# N1-Methyl-2-pyridone-5-carboxamide

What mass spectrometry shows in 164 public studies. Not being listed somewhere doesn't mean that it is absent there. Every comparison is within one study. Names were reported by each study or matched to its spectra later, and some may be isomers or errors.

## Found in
- blood plasma (Homo sapiens): 26 studies
- blood serum (Mus musculus): 23 studies
- blood serum (Homo sapiens): 22 studies
- liver (Mus musculus): 15 studies
- feces (Homo sapiens): 8 studies
- feces (Mus musculus): 8 studies
- urine (Homo sapiens): 6 studies
- blood plasma (Mus musculus): 5 studies
- blood serum (Rattus norvegicus): 5 studies
- gastrocnemius muscle (Mus musculus): 3 studies
- heart (Mus musculus): 3 studies
- nasal lavage fluid (Homo sapiens): 2 studies
- synovial fluid (Homo sapiens): 2 studies
- breast milk (Homo sapiens): 2 studies
- lung (Mus musculus): 2 studies
- quadriceps muscle (Mus musculus): 2 studies
- brain (Mus musculus): 2 studies
- blood serum (Sus scrofa): 2 studies
- jejunum (Bos grunniens): 1 study
- jejunum (Bos grunniens with Escherichia coli): 1 study
- jejunum (Bos grunniens with Escherichia coli with Pediococcus pentosaceus): 1 study
- feces (Felis catus): 1 study
- liver (Homo sapiens): 1 study
- colostrum (Homo sapiens): 1 study
- stomach (Homo sapiens): 1 study
- left atrial appendage (Homo sapiens): 1 study
- saliva (Homo sapiens): 1 study
- tear fluid (Homo sapiens): 1 study
- seminal plasma (Homo sapiens): 1 study
- kidney (Homo sapiens): 1 study
- vitreous humor (Homo sapiens): 1 study
- bronchial epithelial lining fluid (Homo sapiens): 1 study
- sputum (Homo sapiens): 1 study
- skin (Homo sapiens): 1 study
- patient-derived xenograft tumor (Homo sapiens with Mus musculus): 1 study
- breast tumor (Homo sapiens): 1 study
- meconium (Homo sapiens): 1 study
- cerebrospinal fluid (Homo sapiens): 1 study
- cerebrospinal fluid (Homo sapiens with Trypanosoma brucei): 1 study
- blood plasma (Homo sapiens with Trypanosoma brucei): 1 study
- oropharynx (Homo sapiens): 1 study
- uterine fluid (Homo sapiens): 1 study
- semen (Homo sapiens): 1 study
- glioblastoma xenograft (Homo sapiens with Mus musculus): 1 study
- colorectum (Homo sapiens): 1 study
- follicular fluid (Homo sapiens): 1 study
- pancreas (Homo sapiens): 1 study
- anterior insular cortex (Macaca fascicularis): 1 study
- parietal cortex (Macaca fascicularis): 1 study
- primary visual cortex (Macaca fascicularis): 1 study
- oral squamous cell carcinoma (Mus musculus): 1 study
- hepatocellular carcinoma (Mus musculus): 1 study
- hippocampus (Mus musculus): 1 study
- 4T1 tumor (Mus musculus): 1 study
- colon contents (Mus musculus): 1 study
- intestine (Mus musculus): 1 study
- colon (Mus musculus): 1 study
- colorectal tumor (Mus musculus): 1 study
- stomach (Mus musculus): 1 study
- epididymal white adipose tissue (Mus musculus): 1 study
- skeletal muscle (Mus musculus): 1 study
- visceral white adipose tissue (Mus musculus): 1 study
- placenta (Mus musculus): 1 study
- fetal serum (Mus musculus): 1 study
- cecal contents (Mus musculus): 1 study
- cerebral cortex (Mus musculus): 1 study
- striatum (Mus musculus): 1 study
- blood plasma (Oryctolagus cuniculus): 1 study
- blood plasma (Rattus norvegicus): 1 study
- liver (Rattus norvegicus): 1 study
- colon (Rattus norvegicus): 1 study
- kidney (Rattus norvegicus): 1 study
- urine (Rattus norvegicus): 1 study
- cecal contents (Rattus norvegicus): 1 study
- milk (Sus scrofa): 1 study
- heart (Sus scrofa): 1 study
- supragingival dental plaque (microbial community with Homo sapiens): 1 study

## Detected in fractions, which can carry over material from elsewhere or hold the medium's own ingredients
- urine, extracellular vesicles (Homo sapiens): 1 study

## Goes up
- acute GvHD onset vs no GvHD, both after allogeneic stem cell transplant [EDTA blood plasma of adults]: 1.8× (n=12)
- transplant recipients at acute GvHD onset vs healthy sibling donors [EDTA blood plasma of adults]: 1.7× (n=12)
- high-fat diet vs standard diet, wild type [blood serum of adult male C57BL/6J mice]: 1.6× (n=4)
- high-fat diet vs control diet, both wild type [blood serum of 24-week-old FVB mice]: 2.5× (n=6)
- antibiotic treatment vs untreated [feces of female C57BL/6J mice]: 12× (n=8)
- intraperitoneal nicotinamide riboside (500 mg/kg daily, 6 days) vs PBS [heart of male C57BL/6J mice]: 10× (n=6)
- ErbB2 knock-in plus ERRα knockout vs wild type [hearts of 15-week-old male FVB mice]: 2.2× (n=8)
- ErbB2 knock-in plus ERRα knockout vs ErbB2 knock-in alone [hearts of 15-week-old male FVB mice]: 3.3× (n=8)
- tetracycline vs saline [liver of male ICR mice]: 6.3× (n=7)
- oral nicotinamide riboside vs equimolar nicotinic acid, averaged over a 0.25-12 h time course [liver of male C57BL/6J mice]: 2.4× (n=22)
- high-fat high-sucrose diet vs low-fat low-sucrose diet [liver of C57BL/6 mice]: 1.5× (n=8)
- postnatal day 56 vs postnatal day 21, vehicle-treated [liver of C57BL/6 mice]: 2.3× (n=6)
- cigarette smoke vs filtered air, 3 months [lung of female ApoE-/- mice]: 1.9× (n=9)
- nicotinamide riboside 3000 mg daily for 4 weeks vs baseline [urine of people with Parkinson's disease]: 35× (n=10)
- nicotinamide riboside vs placebo, both after 4 weeks [urine of people with Parkinson's disease]: 31× (n=10)

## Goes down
- carbapenem-resistant K. pneumoniae sepsis vs culture-negative sepsis [serum of adult sepsis patients]: 2.4× (n=15)
- 2-h nighttime restricted feeding vs ad libitum regular diet [liver of young male C57BL/6J mice]: 1.7× (n=5)
- LPS-induced acute lung injury vs PBS [lung tissue of mice]: 1.9× (n=10)